**Glycohyocholic acid**

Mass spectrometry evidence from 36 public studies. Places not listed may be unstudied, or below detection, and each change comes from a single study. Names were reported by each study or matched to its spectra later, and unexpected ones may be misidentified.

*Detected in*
* blood plasma (Homo sapiens)  16 studies
* blood serum (Homo sapiens)  8 studies
* feces (Homo sapiens)  3 studies
* meconium (Homo sapiens)  2 studies
* urine (Homo sapiens)  2 studies
* blood serum (Sus scrofa)  2 studies
* jejunal contents (Sus scrofa)  2 studies
* jejunal contents (Gallus gallus)  1 study
* umbilical cord blood (Homo sapiens)  1 study
* liver (Mus musculus)  1 study
* liver (Rattus norvegicus)  1 study
* jejunal contents (Sus scrofa with Limosilactobacillus reuteri)  1 study
* jejunal contents (Sus scrofa with Limosilactobacillus vaginalis)  1 study
* heart (Sus scrofa)  1 study

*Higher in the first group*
* EDTA blood plasma of adults; transplant recipients without GvHD (day 90) vs healthy sibling donors: 2.2-fold (n=31)
* human feces; inflammatory bowel disease vs healthy controls: 8.3-fold (n=43)